Title: CAR 6:0

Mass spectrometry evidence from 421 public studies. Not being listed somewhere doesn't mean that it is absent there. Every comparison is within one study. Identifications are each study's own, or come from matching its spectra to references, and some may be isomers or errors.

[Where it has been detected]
  blood plasma (Homo sapiens) [46 studies]
  blood serum (Mus musculus) [45 studies]
  blood serum (Homo sapiens) [43 studies]
  liver (Mus musculus) [21 studies]
  blood plasma (Mus musculus) [14 studies]
  blood serum (Rattus norvegicus) [14 studies]
  urine (Homo sapiens) [10 studies]
  blood (Homo sapiens) [9 studies]
  feces (Mus musculus) [9 studies]
  feces (Homo sapiens) [6 studies]
  brain (Mus musculus) [6 studies]
  heart (Mus musculus) [6 studies]
  liver (Rattus norvegicus) [5 studies]
  blood serum (Bos taurus) [4 studies]
  saliva (Homo sapiens) [4 studies]
  breast milk (Homo sapiens) [3 studies]
  red blood cells (Homo sapiens) [3 studies]
  colon (Mus musculus) [3 studies]
  gastrocnemius muscle (Mus musculus) [3 studies]
  blood plasma (Rattus norvegicus) [3 studies]
  blood serum (Sus scrofa) [3 studies]
  blood plasma (Sus scrofa) [3 studies]
  blood plasma (Bos taurus) [2 studies]
  blood plasma (Equus caballus) [2 studies]
  blood plasma (Gallus gallus) [2 studies]
  blood serum (Gallus gallus) [2 studies]
  HEK293 cells (Homo sapiens) [2 studies]
  colorectal tumor (Homo sapiens) [2 studies]
  seminal plasma (Homo sapiens) [2 studies]
  MDA-MB-231 cells (Homo sapiens) [2 studies]
  dried blood spot (Homo sapiens) [2 studies]
  intestinal contents (Larimichthys crocea) [2 studies]
  lung (Mus musculus) [2 studies]
  colon contents (Mus musculus) [2 studies]
  skin (Mus musculus) [2 studies]
  placenta (Mus musculus) [2 studies]
  heart left ventricle (Mus musculus) [2 studies]
  hepatocellular carcinoma (Mus musculus) [2 studies]
  skeletal muscle (Mus musculus) [2 studies]
  cerebral cortex (Mus musculus) [2 studies]
  quadriceps muscle (Mus musculus) [2 studies]
  blood plasma (Ovis aries) [2 studies]
  longissimus dorsi muscle (Ovis aries) [2 studies]
  blood serum (Ovis aries) [2 studies]
  cecal contents (Rattus norvegicus) [2 studies]
  esophagus (Rattus norvegicus) [2 studies]
  biceps femoris muscle (Sus scrofa) [2 studies]
  milk (Sus scrofa) [2 studies]
  intestinal contents (Acrossocheilus fasciatus) [1 study]
  skin (Ahaetulla prasina) [1 study]
  embryo (Anopheles gambiae) [1 study]
  liver (Aquarana catesbeiana) [1 study]
  coelomic fluid (Azumapecten farreri) [1 study]
  liver (Bos grunniens) [1 study]
  milk (Bos grunniens) [1 study]
  jejunum (Bos grunniens) [1 study]
  jejunum (Bos grunniens with Escherichia coli) [1 study]
  jejunum (Bos grunniens with Escherichia coli with Pediococcus pentosaceus) [1 study]
  liver (Bos taurus) [1 study]
  rumen epithelium (Bos taurus) [1 study]
  feces (Bos taurus) [1 study]
  jejunal contents (Bos taurus) [1 study]
  rectal contents (Bos taurus) [1 study]
  milk (Bubalus bubalis) [1 study]
  milk (Camelus bactrianus) [1 study]
  ovary (Canis lupus familiaris) [1 study]
  blood serum (Canis lupus familiaris) [1 study]
  blood plasma (Canis lupus familiaris) [1 study]
  semen (Capra hircus) [1 study]
  skeletal muscle (Capra hircus) [1 study]
  liver (Capra hircus) [1 study]
  rectal contents (Capra hircus) [1 study]
  milk (Capra hircus) [1 study]
  blood serum (Capra hircus) [1 study]
  ovary (Capra hircus) [1 study]
  uterus (Capra hircus) [1 study]
  antler tip mesenchyme (Cervus nippon) [1 study]
  sperm (Crassostrea gigas) [1 study]
  oocytes (Crassostrea gigas) [1 study]
  hindgut (Cyprinus carpio) [1 study]
  hindgut (Cyprinus carpio with Aeromonas hydrophila) [1 study]
  intestinal contents (Cyprinus carpio) [1 study]
  intestine (Danio rerio) [1 study]
  liver (Eleutheronema tetradactylum) [1 study]
  brain (Eleutheronema tetradactylum) [1 study]
  intestine (Eleutheronema tetradactylum) [1 study]
  milk (Equus asinus) [1 study]
  milk (Equus caballus) [1 study]
  hepatopancreas (Eriocheir sinensis) [1 study]
  blood plasma (Gallus gallus with Mycoplasma synoviae) [1 study]
  cecal contents (Gallus gallus) [1 study]
  cecum (Gallus gallus) [1 study]
  jejunal contents (Gallus gallus) [1 study]
  subcutaneous adipose tissue (Gallus gallus domesticus) [1 study]
  HCT116 cells (Homo sapiens) [1 study]
  nasal cavity (Homo sapiens) [1 study]
  liver (Homo sapiens) [1 study]
  T47D cells (Homo sapiens) [1 study]
  myometrium (Homo sapiens) [1 study]
  HepG2 cells (Homo sapiens) [1 study]
  NCI-H28 cells (Homo sapiens) [1 study]
  vagina (Homo sapiens) [1 study]
  Huh7 cells (Homo sapiens) [1 study]
  bronchoalveolar lavage fluid (Homo sapiens) [1 study]
  colostrum (Homo sapiens) [1 study]
  stomach (Homo sapiens) [1 study]
  diabetic foot ulcer (Homo sapiens with Staphylococcus aureus) [1 study]
  colon (Homo sapiens) [1 study]
  THLE-2 cells (Homo sapiens) [1 study]
  NCI-H460 cells (Homo sapiens) [1 study]
  HEC-1-B cells (Homo sapiens) [1 study]
  left atrial appendage (Homo sapiens) [1 study]
  synovial fluid (Homo sapiens) [1 study]
  skin fibroblasts (Homo sapiens) [1 study]
  platelets (Homo sapiens) [1 study]
  N/TERT-1 cells (Homo sapiens) [1 study]
  A549 cells (Homo sapiens) [1 study]
  A549 cells (Homo sapiens with Alphainfluenzavirus influenzae) [1 study]
  786-O xenograft tumor (Homo sapiens with Mus musculus) [1 study]
  glioma cells (Homo sapiens) [1 study]
  kidney (Homo sapiens) [1 study]
  vitreous humor (Homo sapiens) [1 study]
  biliary organoids (Homo sapiens) [1 study]
  gastric cancer cell lines (Homo sapiens) [1 study]
  corneal epithelial cells (Homo sapiens) [1 study]
  corneal epithelial cells (Homo sapiens with Panax notoginseng) [1 study]
  AGS cells (Homo sapiens) [1 study]
  A2780/DDP cells (Homo sapiens) [1 study]
  breast (Homo sapiens) [1 study]
  bronchial epithelial lining fluid (Homo sapiens) [1 study]
  nasal lavage fluid (Homo sapiens) [1 study]
  sputum (Homo sapiens) [1 study]
  colorectal cancer organoids (Homo sapiens) [1 study]
  ciPTEC cells (Homo sapiens) [1 study]
  skin (Homo sapiens) [1 study]
  patient-derived xenograft tumor (Homo sapiens with Mus musculus) [1 study]
  breast tumor (Homo sapiens) [1 study]
  meconium (Homo sapiens) [1 study]
  leukocytes (Homo sapiens) [1 study]
  blood plasma (Homo sapiens with Trypanosoma brucei) [1 study]
  THP-1 cells (Homo sapiens) [1 study]
  uterine fluid (Homo sapiens) [1 study]
  blood plasma (Homo sapiens with Plasmodium falciparum) [1 study]
  semen (Homo sapiens) [1 study]
  MCF-7 cells (Homo sapiens) [1 study]
  ciPTEC-14.4 cells (Homo sapiens) [1 study]
  milk (Homo sapiens) [1 study]
  pancreatic islets (Homo sapiens) [1 study]
  skeletal muscle (Homo sapiens) [1 study]
  glioblastoma xenograft (Homo sapiens with Mus musculus) [1 study]
  H9 embryonic stem cells (Homo sapiens) [1 study]
  regulatory T cells (Homo sapiens) [1 study]
  colorectum (Homo sapiens) [1 study]
  follicular fluid (Homo sapiens) [1 study]
  PANC-1 cells (Homo sapiens) [1 study]
  SW1990 cells (Homo sapiens) [1 study]
  pancreas (Homo sapiens) [1 study]
  Panc 10.05 cells (Homo sapiens) [1 study]
  ISE6 cells (Ixodes scapularis) [1 study]
  ISE6 cells (Ixodes scapularis with Anaplasma phagocytophilum) [1 study]
  ISE6 cells (Ixodes scapularis with Borrelia burgdorferi) [1 study]
  ISE6 cells (Ixodes scapularis with Rickettsia buchneri) [1 study]
  anterior insular cortex (Macaca fascicularis) [1 study]
  parietal cortex (Macaca fascicularis) [1 study]
  primary visual cortex (Macaca fascicularis) [1 study]
  colon (Macaca fascicularis) [1 study]
  hemolymph (Macrobrachium rosenbergii) [1 study]
  hepatopancreas (Macrobrachium rosenbergii) [1 study]
  intestinal contents (Micropterus salmoides) [1 study]
  bone marrow-derived dendritic cells (Mus musculus) [1 study]
  hippocampus (Mus musculus) [1 study]
  duodenal contents (Mus musculus) [1 study]
  jejunal contents (Mus musculus) [1 study]
  ileal contents (Mus musculus) [1 study]
  enthesis interstitial fluid (Mus musculus) [1 study]
  hematopoietic stem cells (Mus musculus) [1 study]
  blood (Mus musculus) [1 study]
  dorsal skin (Mus musculus) [1 study]
  B16 cells (Mus musculus) [1 study]
  C2C12 cells (Mus musculus) [1 study]
  oral squamous cell carcinoma (Mus musculus) [1 study]
  femur (Mus musculus) [1 study]
  tumor-associated macrophages (Mus musculus) [1 study]
  skin wound (Mus musculus) [1 study]
  4T1 tumor (Mus musculus) [1 study]
  feces (Mus musculus with Saccharomyces boulardii) [1 study]
  intestine (Mus musculus) [1 study]
  colorectal tumor (Mus musculus) [1 study]
  subcutaneous adipose tissue (Mus musculus) [1 study]
  cecal content (Mus musculus) [1 study]
  intestinal contents (Mus musculus) [1 study]
  intestinal contents (Mus musculus with Escherichia coli) [1 study]
  stomach (Mus musculus) [1 study]
  NIH-3T3 cells (Mus musculus) [1 study]
  heart ventricle (Mus musculus) [1 study]
  lens (Mus musculus) [1 study]
  epididymal white adipose tissue (Mus musculus) [1 study]
  visceral white adipose tissue (Mus musculus) [1 study]
  CD8-positive T cells (Mus musculus) [1 study]
  prostate (Mus musculus) [1 study]
  fetal serum (Mus musculus) [1 study]
  striatum (Mus musculus) [1 study]
  articular cartilage (Mus musculus) [1 study]
  abdominal aorta (Oryctolagus cuniculus) [1 study]
  milk (Ovis aries) [1 study]
  colon (Rattus norvegicus) [1 study]
  lung (Rattus norvegicus) [1 study]
  myocardium (Rattus norvegicus) [1 study]
  intestinal contents (Rattus norvegicus) [1 study]
  INS-1 cells (Rattus norvegicus) [1 study]
  CTX TNA2 cells (Rattus norvegicus) [1 study]
  feces (Rhinolophus ferrumequinum) [1 study]
  cultured cells (Schizosaccharomyces pombe) [1 study]
  intestine (Seriola dumerili) [1 study]
  intestinal contents (Siniperca chuatsi) [1 study]
  feces (Sus scrofa) [1 study]
  cervix (Sus scrofa) [1 study]
  endometrium (Sus scrofa) [1 study]
  jejunum (Sus scrofa) [1 study]
  placenta (Sus scrofa) [1 study]
  longissimus dorsi muscle (Sus scrofa) [1 study]
  heart (Sus scrofa) [1 study]
  liver (Sus scrofa) [1 study]
  ileum (Sus scrofa) [1 study]
  feces (Trachemys scripta elegans) [1 study]

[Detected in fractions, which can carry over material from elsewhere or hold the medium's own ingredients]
  duodenum, mucus (Camelus bactrianus) [1 study]
  jejunum, mucus (Camelus bactrianus) [1 study]
  ileum, mucus (Camelus bactrianus) [1 study]
  gastric cancer organoids, culture medium (Homo sapiens) [1 study]
  HepG2 cells, culture medium (Homo sapiens) [1 study]
  red blood cells, erythrocytes (Homo sapiens) [1 study]

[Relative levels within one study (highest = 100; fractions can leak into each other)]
  Camelus bactrianus: duodenum mucus 100, jejunum mucus 13, ileum mucus 10

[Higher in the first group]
  blood plasma of 40-week-old rats | spontaneously hypertensive rats vs Wistar-Kyoto rats | 1.7x (n=6)
  EDTA blood plasma of adults | acute GvHD onset vs no GvHD, both after allogeneic stem cell transplant | 2x (n=12)
  EDTA blood plasma of adults | transplant recipients at acute GvHD onset vs healthy sibling donors | 2.1x (n=12)
  serum of male C57BL/6 mice | intratracheal LPS (8 h) vs saline | 1.8x (n=5)
  blood serum of adult male C57BL/6J mice | high-fat diet vs standard diet, NQO1 transgenic | 1.6x (n=5)
  serum of adult COVID-19 patients without major comorbidities | fatal vs asymptomatic COVID-19 | 2.8x (n=16)
  blood serum of adults | end-stage renal disease vs healthy | 4x (n=68)
  blood serum of 87-week-old female C57BL/6J mice | calorie restriction (fasted overnight) vs ad libitum feeding (not fasted) | 1.6x (n=8)
  breast tissue from women with hormone receptor-positive invasive breast cancer | tumour vs adjacent normal tissue, patients over 65 | 1.7x (n=9)
  colorectal tumours of AOM/DSS-treated female C57BL/6J mice | Faecalibacterium prausnitzii plus Peptostreptococcus stomatis vs no bacterial intervention | 1.8x (n=3)
  duodenal contents of male C57BL/6 mice | 30% alcohol (8 weeks) vs no alcohol | 2.1x (n=6)
  feces of adult C57BL/6J mice | DSS-induced colitis vs untreated control | 19x (n=8)
  human feces | inflammatory bowel disease vs healthy controls | 17x (n=43)
  human HCT116 colorectal cancer cells | ECI2 overexpression vs negative control vector | 1.8x (n=3)
  heart ventricle tissue of mice | high-fat diet vs chow, wild type at 4 months | 1.8x (n=10)
  human Hep-G2 hepatoblastoma cells | FCCP (2 h) vs DMSO vehicle | 2.1x (n=4)
  human Hep-G2 hepatoblastoma cells | antimycin A (2 h) vs DMSO vehicle | 2.2x (n=4)
  human Hep-G2 hepatoblastoma cells | simvastatin (2 h) vs DMSO vehicle | 1.8x (n=4)
  human Huh7 hepatocellular carcinoma cells | CHML knockout vs parental | 1.6x (n=6)
  surgically resected human kidney tissue from clear cell renal cell carcinoma patients | ccRCC tumour vs adjacent normal kidney | 3.8x (n=11)
  liver grafts of male Lewis rats used in orthotopic liver transplantation | 7 days after transplantation vs before transplantation, control-diet grafts | 7.3x (n=6)
  liver of C57BL/6 mice | high-fat high-sucrose diet vs low-fat low-sucrose diet | 1.5x (n=8)
  pancreatic tissue from patients with pancreatic ductal adenocarcinoma | PDAC tumor vs non-tumor pancreatic tissue | 1.6x (n=33)
  skeletal muscle of adult male C57BL/6J mice | high-fat diet vs standard diet, wild type | 1.9x (n=5)
  skeletal muscle of adult male C57BL/6J mice | high-fat diet vs standard diet, NQO1 transgenic | 2.6x (n=5)
  skin biopsies from the lower leg of older human adults | acute wound edge day 7 vs unwounded skin | 4.8x (n=13)
  skin biopsies from the lower leg of older human adults | acute wound edge day 7 vs day 1 | 3.9x (n=13)
  skin biopsies from the lower leg of older human adults | chronic venous ulcer edge vs unwounded skin | 2.3x (n=9)

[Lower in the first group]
  knee articular cartilage of wild-type male mice | 18-month-old vs 2-month-old | 3.1x (n=6)
  human blood plasma | hepatocellular carcinoma vs healthy donors | 1.8x (n=35)
  human blood plasma | benign hepatic lesions vs healthy donors | 1.7x (n=35)
  blood plasma of mice | lysine-restricted vs normal-lysine diet, both high-fat | 1.6x (n=7)
  human blood serum | non-functioning pituitary neuroendocrine tumor vs healthy | 2.8x (n=17)
  blood serum of male mice on a 60% high-fat diet | ApcMin/+ vs wild type, both on a high-fat diet | 1.5x (n=6)
  serum of Sprague-Dawley rats | oxymatrine 160 mg/kg (8 weeks) vs untreated, both on high-fat diet | 1.7x (n=6)
  blood serum of 24-week-old FVB mice | high-fat diet vs control diet, both wild type | 1.9x (n=6)
  blood serum of 7-week-old female C57BL/6 mice | Charles River (hyperparasitemia-susceptible) vs Jackson (resistant) vendor mice | 2.1x (n=6)
  blood serum of Holstein dairy cattle | lactating cows vs heifers, both under normal conditions | 1.5x (n=6)
  blood serum of female Jining Grey goats | 60 days old vs 1 day old | 5.9x (n=10)
  myotubes differentiated in culture from mouse C2C12 myoblasts | 200 µM resveratrol (4 h) vs untreated | 1.6x (n=3)
  caecal contents of juvenile BALB/c mice | LPS+OVA airway inflammation vs PBS control, females | 1.9x (n=5)
  human corneal epithelial cells | blue-light exposure vs control | 1.8x (n=6)
  embryos laid by blood-fed Anopheles gambiae females | 36-38 h vs 4-6 h after laying, dsGFP control embryos | 3.2x (n=3)
  immortalized mouse embryonic fibroblasts (Pkm2 floxed, Cre-ER) | Pkm2 knockout (4-hydroxytamoxifen-induced Cre-ER) vs wild type | 1.5x (n=4)
  feces of human infants at risk of allergy | 12 months vs 6 months, vaginally delivered non-allergic infants | 6.9x (n=39)
  left ventricular myocardium of male C57BL/6J mice | myocardial ischemia-reperfusion (infarct border zone) vs sham | 2x (n=8)
  human Hep-G2 hepatoblastoma cells | phenanthrene-9,10-dione (2 h) vs DMSO vehicle | 2.2x (n=4)
  culture medium of human HepG2 cells | 72 h vs 0 h of medium conditioning by cells | 3.4x (n=3, technical repeats)
  lenses of wild-type C57BL/6J mice | postnatal day 3 vs embryonic day 18 | 1.6x (n=4)
  lung tissue of mice | LPS-induced acute lung injury vs PBS | 1.7x (n=10)
  xenografts in Swiss nude mice of an IACS-010759-responsive patient-derived ER+ breast cancer bone metastasis model | IACS-010759 vs untreated, IACS-responsive PDX | 2.2x (n=5)

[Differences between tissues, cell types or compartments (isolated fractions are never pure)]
  Mus musculus | colonic vs duodenal contents, control mice | 3.4x higher (n=6)
  Camelus bactrianus mucus | ileal vs duodenal Peyer's patches | 8.3x lower (n=6)
  Camelus bactrianus mucus | jejunal vs duodenal Peyer's patches | 7.8x lower (n=6)
  Mus musculus | liver vs dorsal skin, both after ethanol alone | 1.7x higher (n=3)